Title: Kidney lipid changes in female mice on a high-fat diet compared with standard chow, both ion modes

Kidneys of 8-month-old female C57BL/6J mice fed a high-fat diet (HFD-32) for about four weeks were compared with kidneys from mice on standard chow (CE-2). The work tested whether dietary fat promotes renal lipid deposition, especially of cholesteryl esters made by sterol O-acyltransferase 1, and thereby chronic inflammation after kidney injury. Lipids were profiled by untargeted reverse-phase LC-MS/MS in positive and negative ion modes.

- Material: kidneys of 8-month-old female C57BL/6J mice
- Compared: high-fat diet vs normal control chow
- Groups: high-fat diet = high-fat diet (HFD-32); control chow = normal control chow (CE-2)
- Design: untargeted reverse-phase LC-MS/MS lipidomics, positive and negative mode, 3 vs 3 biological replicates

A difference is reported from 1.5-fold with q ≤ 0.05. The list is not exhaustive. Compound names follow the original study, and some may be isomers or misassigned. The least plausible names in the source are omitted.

Of 253 compounds compared, 28 were higher and 41 lower in “high-fat diet” than in “control chow”.

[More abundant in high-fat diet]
molecule	fold_change	same_direction_in
BMP 18:1_18:1	7.2x	3/3
BMP 18:1_18:2	4.3x	3/3
CE 20:4	4.2x	3/3
TG 18:0_18:1_18:2	3.8x	3/3
PE 18:1_22:5	3.4x	3/3
TG 18:0_18:1_18:1	3.2x	3/3
TG 16:0_18:1_18:1	2.6x	3/3
BMP 18:1_22:6	2.5x	3/3
PC 18:0_22:5	2.5x	3/3
PC O-18:1_18:1	2.3x	3/3
PC 18:1_18:1	2.2x	3/3
PE P-18:0_22:4	2x	3/3
PC O-18:1_16:0	2x	3/3
PC O-18:0_20:4	1.8x	3/3
TG 16:0_18:1_20:4	1.8x	3/3
PC 18:1_20:4	1.8x	3/3
TG 16:0_18:1_22:5	1.8x	3/3
PI 18:0_18:1	1.7x	3/3
TG 18:0_18:1_20:4	1.6x	3/3
PE 18:0_22:4	1.6x	3/3
PC O-18:1_20:4	1.6x	3/3
PE 18:1_18:1	1.6x	3/3
PE P-18:1_18:1	1.6x	3/3
DG 16:0_18:1	1.6x	3/3
TG 18:0_18:1_22:5	1.5x	3/3
PC O-18:0_16:0	1.5x	3/3
CE 22:6	1.5x	3/3
CE 18:1	1.5x	3/3

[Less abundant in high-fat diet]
compound	fold_change	same_direction_in
PC 16:0_20:5	7.8x	3/3
PE 16:0_20:5	7.7x	3/3
LPC 20:5	7.7x	3/3
PE 18:0_20:5	4.5x	3/3
PE 16:1_18:2	2.8x	3/3
PC 18:2_18:2	2.8x	3/3
PE 18:2_18:2	2.7x	3/3
PC 18:0_20:5	2.7x	3/3
FA 20:5	2.6x	3/3
PS 16:0_18:2	2.6x	3/3
PE 16:0_18:2	2.5x	3/3
PI 18:0_20:3	2.5x	3/3
PC 18:0_20:3	2.2x	3/3
PE 18:0_18:2	2.2x	3/3
PE 18:0_22:5	2.2x	3/3
PS 18:1_20:4	2.2x	3/3
PI 18:0_18:2	2.1x	3/3
PC 16:0_20:3	2.1x	3/3
LPC 18:2	2.1x	3/3
PE 18:0_20:3	2.1x	3/3
PC 18:0_18:2	2x	3/3
PC 16:1_18:2	1.9x	3/3
PC 16:0_18:2	1.9x	3/3
PE P-16:0_18:2	1.9x	3/3
PE 18:0_20:2	1.9x	3/3
PC 18:1_20:3	1.8x	3/3
CAR 18:2	1.8x	3/3
LPE 18:2	1.8x	3/3
PC 18:0_20:2	1.8x	3/3
PC O-16:1_18:2	1.8x	3/3
PS 18:0_18:2	1.8x	3/3
FA 20:3	1.8x	3/3
DG 18:0_22:6	1.7x	3/3
PS 18:0_22:5	1.7x	3/3
FA 22:5	1.7x	3/3
LPI 18:2	1.7x	3/3
CAR 8:0	1.6x	3/3
PE 16:1_20:4	1.6x	3/3
HexCer 18:1;O2/24:0	1.6x	3/3
PS 18:0_22:6	1.6x	3/3
PC O-16:0_18:2	1.5x	3/3

On the high-fat diet, cholesteryl arachidonate (CE 20:4) rises about 4-fold, and oleate- and stearate-rich triacylglycerols rise up to 3.8-fold. These increases accompany higher bis(monoacylglycero)phosphate and several ether-linked phosphatidylcholine species. Phospholipids carrying eicosapentaenoate fall about 3- to 8-fold and linoleate-containing species about 2-fold, consistent with the different fat sources of the two diets.